== Metabolites in flowers of Oldenlandia corymbosa (positive-ion mode) ==

Oldenlandia corymbosa is a small annual herb of the Rubiaceae, closely related to the medicinal O. diffusa. Flowers were collected at flowering from plants grown in one nursery, each sample pooling six plants. They were profiled by widely targeted UPLC-MS/MS in multiple reaction monitoring mode against a panel of known plant metabolites.

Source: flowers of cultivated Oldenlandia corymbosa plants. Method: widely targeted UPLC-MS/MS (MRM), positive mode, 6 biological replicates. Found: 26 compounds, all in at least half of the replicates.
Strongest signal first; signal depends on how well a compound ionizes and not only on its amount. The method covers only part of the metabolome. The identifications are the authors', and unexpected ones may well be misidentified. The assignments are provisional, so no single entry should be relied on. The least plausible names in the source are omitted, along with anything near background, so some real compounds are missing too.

  Luteolin 7-glucoside (tentative)
  Cyanidin 3-glucoside
  Rutin
  Pipecolic acid
  Neochlorogenic acid
  Betaine
  2-Aminoadipic acid
  Nicotianamine
  Scopoletin (tentative)
  Choline
  Benzoic acid
  4-Hydroxycinnamic acid
  Spermine
  Dehydroscandoside
  Apigenin 7-glucoside (tentative)
  Putrescine
  Cycloartenol
  Acetoxypaederoside
  N-Acetylputrescine
  Agmatine
  4,5-Dicaffeoylquinic acid
  Catechin
  Tyramine
  Methylasperuloside
  Epicatechin
  Caffeylscandoside

Flavonoid glycosides lead the list, namely luteolin 7-glucoside and rutin, together with the anthocyanin pigment cyanidin 3-glucoside. Iridoid glycosides typical of Rubiaceae, such as dehydroscandoside, acetoxypaederoside and methylasperuloside, appear at lower levels, as do polyamines.